Title: trans-Zeatin riboside

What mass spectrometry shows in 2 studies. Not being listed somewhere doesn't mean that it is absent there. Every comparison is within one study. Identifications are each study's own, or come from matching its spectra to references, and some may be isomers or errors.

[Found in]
- leaf (Polygonatum kingianum) [1 study]
- pasture forage (microbial community) [1 study]

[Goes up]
- leaves of one-year-old Polygonatum kingianum seedlings | freezing at -6 °C for 3 h vs not frozen, without acclimation | 2.7x (n=3)